Title: Membrane lipids of mouse heart after a high-fat diet, negative-ion lipidomics

Male C57BL/6J mice were fed a high-fat diet (45% of calories from fat) for 12 weeks with plain drinking water. They served as controls in a study of TMAVA, a gut-microbial metabolite of trimethyllysine that inhibits carnitine synthesis. Hearts were perfused with cold saline before collection, and lipids were extracted with chloroform–methanol and analysed by reverse-phase LC-MS/MS in negative-ion mode.

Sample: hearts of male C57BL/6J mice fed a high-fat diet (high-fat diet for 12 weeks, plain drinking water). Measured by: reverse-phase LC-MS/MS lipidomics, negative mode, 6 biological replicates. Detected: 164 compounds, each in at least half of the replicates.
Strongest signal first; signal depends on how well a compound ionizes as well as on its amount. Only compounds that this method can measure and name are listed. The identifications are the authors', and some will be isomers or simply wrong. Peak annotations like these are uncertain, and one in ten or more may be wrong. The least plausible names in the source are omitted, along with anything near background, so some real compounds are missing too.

1. PE 18:0_22:6
2. PE 18:0_20:4
3. PE 18:0_22:5
4. PE O-16:1_22:6
5. PE O-18:1_22:6
6. PC 18:0_20:4
7. CL 18:2_18:2_18:2_18:2
8. PE 16:0_22:6
9. PC 18:0_22:6
10. PC 16:0_22:6
11. PE O-16:1_22:5
12. PE 18:1_22:6
13. PC 16:0_20:4
14. PC 16:0_18:2
15. PE 18:1_20:4
16. PC 16:0_18:1
17. PI 18:0_20:4
18. PE O-18:2_22:6
19. PE O-16:1_20:4
20. PC 18:0_18:2
21. CL 18:1_18:2_18:2_18:2
22. PC 18:0_18:1
23. PE O-18:1_22:5
24. PE 18:0_18:2
25. PE 16:0_22:5
26. PC 18:0_22:5
27. PE 18:1_22:5
28. PC 18:1_18:2
29. PE 16:0_20:4
30. PC 18:1_20:4
31. CL 18:2_18:2_18:2_20:3
32. PS 18:0_22:6
33. PG 16:0_18:1
34. PC 16:0_22:5
35. PC 18:2_22:6
36. PE 18:0_22:4
37. PE O-16:1_22:4
38. PE 18:2_22:6
39. CL 18:1_18:2_18:2_20:3
40. PE 18:1_18:2
41. PE O-18:1_18:2
42. SM 38:1;O2
43. PE 18:0_18:1
44. PE O-20:1_22:6
45. PC O-16:1_22:6
46. PC 18:1_18:1
47. CL 18:1_18:1_18:2_18:2
48. PE O-18:2_22:5
49. PC 18:0_20:3
50. Cer 18:1;O2/16:0
51. PE O-16:0_22:4
52. LPC 16:0
53. LPC 18:0
54. PC O-16:1_20:4
55. PC 18:2_20:4
56. PC 18:0_22:4
57. PC 16:0_16:0
58. PC 18:1_22:6
59. SM 34:1;O2
60. CL 18:2_18:2_18:2_22:5
61. PE 16:0_18:2
62. SM 42:2;O2
63. CL 18:2_18:2_18:2_22:6
64. PE 18:2_22:5
65. LPE 18:0
66. PE 18:2_20:4
67. Cer 18:1;O2/22:0
68. PS 18:0_22:5
69. Cer 18:1;O2/24:1
70. PS 18:0_20:4
71. PI 18:0_18:2
72. PE O-16:1_18:1
73. PG 18:0_18:2
74. PC 16:0_22:4
75. PE 16:0_18:1
76. PC 18:2_18:2
77. PE O-16:1_18:2
78. CL 16:1_18:2_18:2_18:2
79. PE O-18:1_18:1
80. CL 18:2_18:2_18:2_20:1
81. PG 16:0_18:2
82. PI 18:1_20:4
83. Cer 18:1;O2/20:0
84. PE 18:1_20:3
85. PC 18:0_20:2
86. SM 36:1;O2
87. PC 16:0_18:0
88. PI 18:0_20:3
89. PE 18:1_18:1
90. PC 18:2_22:5
91. Cer 18:1;O2/18:0
92. PE O-16:0_22:6
93. PC O-16:1_22:5
94. PC O-16:0_22:6
95. CL 18:2_18:2_18:2_20:4
96. LPE 22:6
97. PC 16:0_16:1
98. CL 16:1_18:1_18:2_18:2
99. PE 17:0_22:6
100. PC O-16:0_20:4
101. Cer 18:2;O2/20:0
102. PE 18:0_20:3
103. PI 18:0_22:6
104. PE O-18:0_20:4
105. PC O-16:0_18:1
106. PE 16:1_22:6
107. PI 16:0_20:4
108. SM 42:1;O2
109. PE O-18:2_18:2
110. PE 17:0_20:4
111. CL 18:0_18:1_18:2_18:2
112. PE O-18:0_18:1
113. SM 38:2;O2
114. CL 16:0_18:1_18:2_18:2
115. PE 18:2_18:2
116. SM 42:3;O2
117. LPE 18:1
118. CL 16:0_18:1_18:1_18:2
119. PE O-18:1_20:3
120. Cer 18:1;O2/24:0
121. PC 16:1_18:1
122. LPC 20:4
123. LPE 20:4
124. PE O-20:1_18:2
125. PE 20:1_22:6
126. Cer 18:2;O2/18:0
127. PE 18:0_20:1
128. PE 16:1_20:4
129. PC 17:0_18:1
130. PG 18:0_18:1
131. PI 18:0_22:5
132. Cer 18:1;O2/24:2
133. SM 37:1;O2
134. LPE 16:0
135. PE O-16:0_22:5
136. PC 16:1_18:2
137. PE O-20:1_22:5
138. PC O-16:0_18:2
139. PE O-18:0_22:6
140. LPC 18:1
141. PE 16:0_18:0
142. CL 18:0_18:2_18:2_18:2
143. PC 17:0_18:2
144. CL 18:2_18:2_18:2_18:3
145. PS 18:0_18:2
146. Cer 18:2;O2/24:0
147. PE O-18:0_18:2
148. PI 16:0_18:2
149. PE O-18:2_18:1
150. PE 18:1_20:1
151. PE O-16:1_20:3
152. PI 18:0_18:1
153. LPC 18:2
154. Cer 18:2;O2/16:0
155. PG 18:1_18:2
156. PI 18:1_18:1
157. PG 18:0_20:4
158. PG 18:2_18:2
159. PE 16:1_18:2
160. GM3 d40:1
161. LPE 18:2
162. PG 16:0_18:0
163. GM3 d38:1
164. PE 17:0_18:2

Phosphatidylethanolamines carrying stearate with docosahexaenoate (22:6) or arachidonate (20:4) lead the list, followed by ether-linked PE species. Cardiolipin with four linoleoyl (18:2) chains ranks high; this is the mature form of cardiolipin in the inner mitochondrial membrane of heart muscle.